Metabolite differences between arr1 arr10 arr12 and wild-type Arabidopsis seedlings without salt

ARR1, ARR10 and ARR12 are type-B response regulators, the transcription factors that turn on cytokinin-responsive genes. The arr1 arr10 arr12 triple mutant is almost completely defective in cytokinin signalling. Mutant and wild-type (Col-0) seedlings were grown for 10 days on sucrose-containing MS agar and then held for 24 hours on sucrose-free medium without NaCl. Whole seedlings were profiled by GC-MS.

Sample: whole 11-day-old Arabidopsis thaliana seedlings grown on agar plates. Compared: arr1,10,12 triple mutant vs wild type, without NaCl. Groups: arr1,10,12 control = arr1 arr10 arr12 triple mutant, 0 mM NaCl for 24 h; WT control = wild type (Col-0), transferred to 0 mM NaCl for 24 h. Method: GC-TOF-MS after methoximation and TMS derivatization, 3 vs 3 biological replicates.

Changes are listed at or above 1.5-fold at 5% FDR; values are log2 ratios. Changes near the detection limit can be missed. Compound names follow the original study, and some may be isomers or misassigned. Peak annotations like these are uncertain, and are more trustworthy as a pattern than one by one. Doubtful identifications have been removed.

Of 82 compounds tested, 14 were higher and 16 lower in “arr1,10,12 control” than in “WT control”.

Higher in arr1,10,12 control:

| molecule | log2 fold change | replicates agreeing |
| --- | --- | --- |
| trans-Caffeic acid | +4.6 | 3/3 |
| Glutamine | +4.5 | 3/3 |
| Isomaltose | +3.7 | 3/3 |
| Asparagine | +3.6 | 3/3 |
| Ascorbic acid | +2.6 | 3/3 |
| Histidine | +1.8 | 3/3 |
| Tyrosine | +1.6 | 3/3 |
| Nicotianamine | +1.6 | 3/3 |
| Leucine | +1.3 | 3/3 |
| Threonic acid | +1.1 | 3/3 |
| myo-Inositol | +0.9 | 3/3 |
| Trehalose | +0.9 | 3/3 |
| Sucrose | +0.6 | 3/3 |
| cis-Caffeic acid | +0.6 | 3/3 |

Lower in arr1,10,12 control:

| name | log2 fold change | replicates agreeing |
| --- | --- | --- |
| Ribose | -7.8 | 3/3 |
| Phenylalanine | -2.9 | 3/3 |
| Shikimic acid | -2.6 | 3/3 |
| Glyceric acid | -2.5 | 3/3 |
| Homoserine | -2.3 | 3/3 |
| Aspartic acid | -1.9 | 3/3 |
| Fumaric acid | -1.8 | 3/3 |
| Spermidine | -1.8 | 3/3 |
| Malic acid | -1.7 | 3/3 |
| Tryptamine | -1.5 | 3/3 |
| 2-Oxoglutaric acid | -1.4 | 3/3 |
| Fructose | -1.2 | 3/3 |
| Phosphate | -1.0 | 3/3 |
| Citric acid | -0.8 | 3/3 |
| myo-Inositol 1-phosphate | -0.7 | 3/3 |
| Phytol | -0.6 | 3/3 |

Glutamine, asparagine, isomaltose and ascorbic acid are higher in the mutant. Ribose, shikimic acid and phenylalanine are lower, along with the tricarboxylic acid cycle intermediates malic, fumaric, citric and 2-oxoglutaric acid. The very large fold for ribose reflects a signal that is barely detected in the mutant.